## Metabolites annotated in human plasma from sepsis patients and healthy adults (negative-ion LC-MS)

Blood plasma was collected from healthy adults and from intensive-care patients with sepsis, some of whom also met criteria for liver injury, with patients sampled repeatedly over their first two weeks in the ICU. Metabolites were extracted with organic solvent and profiled by reverse-phase liquid chromatography and high-resolution mass spectrometry in negative-ion mode. This page lists the compounds annotated across all samples together, without separating healthy from septic plasma.

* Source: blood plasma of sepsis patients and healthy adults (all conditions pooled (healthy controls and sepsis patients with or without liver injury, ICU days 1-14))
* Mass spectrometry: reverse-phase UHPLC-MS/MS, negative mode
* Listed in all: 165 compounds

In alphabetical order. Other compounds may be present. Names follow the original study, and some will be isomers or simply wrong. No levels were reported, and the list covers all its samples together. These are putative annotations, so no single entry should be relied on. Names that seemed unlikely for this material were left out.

* 1,5-Anhydroglucitol
* 1,7-Dimethyluric acid
* 1-Methyladenosine
* 1-Methylxanthine
* 12,13-EpOME
* 12-HETE
* 17-Hydroxypregnenolone sulfate
* 2-Furoylglycine
* 2-Hydroxy-3-methylbutyric acid
* 2-Hydroxy-3-methylpentanoic acid
* 2-Hydroxybutyric acid
* 2-Hydroxyisocaproic acid
* 2-Hydroxyphenylacetic acid
* 2-Methylcitric acid
* 2-Oxoglutaric acid
* 3,7-Dimethyluric acid
* 3-(3-Hydroxyphenyl)propionic acid sulfate
* 3-Carboxy-4-methyl-5-pentyl-2-furanpropanoic acid
* 3-Hydroxybutyric acid
* 3-Hydroxydecanoic acid
* 3-Hydroxydodecanoic acid
* 3-Hydroxymyristic acid
* 3-Hydroxysebacic acid
* 3-Methoxy-4-hydroxyphenylglycol sulfate
* 3-Methoxyphenol sulfate
* 3-Methyladipic acid
* 3-Methylcatechol 2-sulfate
* 3-Methylglutaconic acid
* 3-Methyluridine
* 4-Acetamidobutanoic acid
* 4-Ethylphenyl sulfate
* 4-Hydroxyhippuric acid
* 4-Hydroxyphenylacetic acid sulfate
* 4-Hydroxyphenyllactic acid
* 4-Vinylphenol sulfate
* 5-Acetylamino-6-formylamino-3-methyluracil
* 5-Hydroxyindoleacetic acid
* 6-Oxopiperidine-2-carboxylic acid
* 7-Ketodeoxycholic acid
* 9-HODE
* Acetylglycine
* Adipic acid
* Ala-Gly
* Androsterone glucuronide
* Androsterone sulfate
* Azelaic acid
* Bilirubin
* Bilirubin glucuronide
* Cer 40:2;O2
* Cholesterol sulfate
* Cholic acid
* Citric acid
* CMPF
* Creatine
* Dehydroepiandrosterone sulfate
* Deoxycholic acid
* Dihomo-gamma-linolenic acid
* Docosahexaenoic acid
* Docosapentaenoic acid
* Dodecanedioic acid
* EPA
* FA 22:4
* Glucose
* Glutamic acid
* Gly-Glu
* Glyceric acid
* Glycolic acid
* Glycoursodeoxycholic acid 3-sulfate
* Hexadecanedioic acid
* Hexanoylglycine
* Hippuric acid
* Histidine
* Homovanillic acid sulfate
* Hydroxyphenylacetylglycine
* Hypoxanthine
* Ile-Glu
* Indolelactic acid
* Indoxyl sulfate
* Inosine
* Inositol
* Isocitric acid
* Isovalerylglycine
* Leu-Ile
* LPC 18:2
* LPC 18:3
* LPC 20:1
* LPC O-16:0
* LPE 16:0
* LPE 18:0
* LPE 18:1
* LPE 18:2
* LPE 20:4
* LPE 22:6
* Malic acid
* Myristoylglycine
* N-Acetylalanine
* N-Acetylleucine
* N-Acetylmethionine
* N-Acetylneuraminic acid
* N-Acetylornithine
* N-Acetylphenylalanine
* N-Acetyltryptophan
* N-Acetyltyrosine
* N-Acetylvaline
* Nicotinic acid
* p-Cresol glucuronide
* p-Cresol sulfate
* Pantothenic acid
* PC 36:2
* PC 38:2
* PE 16:0_18:1
* PE 16:0_20:4
* PE 16:0_20:5
* PE 16:0_22:6
* PE 18:0_18:2
* PE 18:0_20:5
* PE 18:0_22:5
* PE 36:2
* PE 38:3
* PE 38:4
* PE 38:5
* PE 40:5
* PE P-16:0/20:5
* PE P-16:0/22:4
* PE P-16:0/22:6
* PE P-18:0/22:6
* Phenol sulfate
* Phenylacetylglutamine
* Phenyllactic acid
* PI 16:0_22:6
* PI 18:0_22:6
* PI 38:4
* Pimelic acid
* Pregnanediol 3-O-glucuronide
* Pregnenolone sulfate
* Pro-Hyp
* Pseudouridine
* Pyridoxine
* Pyrogallol-1-O-sulfate
* Pyruvic acid
* Ribose
* Salicyluric acid
* Sebacic acid
* SM 33:1;O2
* SM 34:2;O2
* Suberic acid
* Suberylglycine
* Succinic acid
* Taurine
* Tetradecanedioic acid
* Tetrahydrocortisol
* Theobromine
* Threonic acid
* Tiglylglycine
* Tridecanedioic acid
* Undecanedioic acid
* Uric acid
* Uridine
* Val-Glu
* Val-Ile
* Vanillic acid
* Vanillylmandelic acid
* Xanthine
* Xanthosine
* Xanthurenic acid

Many of the names are gut-microbial and dietary products that are usually carried in plasma as sulfate, glycine or glutamine conjugates, such as indoxyl sulfate, p-cresol sulfate, phenylacetylglutamine and hippuric acid, alongside methylxanthines from coffee, tea and cocoa. Bile acids, bilirubin and bilirubin glucuronide are also present, which matters for a cohort that includes liver injury. Because critically ill and healthy donors are pooled, a compound on this list may come mainly from one group.